Polar and lipophilic metabolites in flour of winter wheat (Triticum aestivum) varieties grown at Hohenheim, Germany

Flour was milled from the grain of 40 bread-wheat winter varieties, some released between 1962 and 1999 and others between 2005 and 2014. They were grown in field plots at Hohenheim in south-west Germany in the 2015/16 season as part of a study on bread aroma and quality. Small molecules were extracted from dry flour with cold water, methanol and chloroform, then chemically derivatized and profiled by gas chromatography–mass spectrometry.

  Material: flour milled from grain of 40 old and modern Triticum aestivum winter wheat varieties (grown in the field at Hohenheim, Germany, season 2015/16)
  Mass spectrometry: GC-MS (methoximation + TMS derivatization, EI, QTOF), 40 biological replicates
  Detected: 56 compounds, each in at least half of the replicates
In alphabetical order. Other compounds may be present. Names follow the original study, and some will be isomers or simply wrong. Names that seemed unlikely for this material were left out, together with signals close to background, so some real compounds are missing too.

6-Kestose; Alanine; Allantoin; alpha-Tocopherol; Arabinonic acid; Arabitol; Arachidic acid; Asparagine; Aspartic acid; beta-Sitosterol; Campesterol; Citric acid; FA 18:2; FA 18:3; Ferulic acid; Fructose; Fumaric acid; Galactinol; Galacturonic acid.
gamma-Tocopherol; Glucaric acid; Gluconic acid; Glucose; Glutamic acid; Glutamine; Glyceric acid; Glycerol; Glycerol 3-phosphate; Heptadecanoic acid; Hexacosanoic acid; Inositol; Inositol phosphate; Leucine or Isoleucine; Lysine; Maleic acid; Maltose; Mannitol; Methionine.
N-Acetylglucosamine or N-Acetylmannosamine; Palmitic acid; Phosphate; Proline; Pyrrole-2-carboxylic acid; Quinic acid; Raffinose; Rhamnose; Serine; Stearic acid; Suberic acid; Succinic acid; Tryptophan; Tyrosine; Urea; Uridine; Valine; Xylose.

The profile mixes sugars and storage carbohydrates such as glucose, fructose, maltose, raffinose, galactinol and the short fructan 6-kestose with free amino acids, organic acids, and lipophilic grain components such as campesterol, beta-sitosterol and alpha- and gamma-tocopherol. Each variety contributes a single field plot at this site.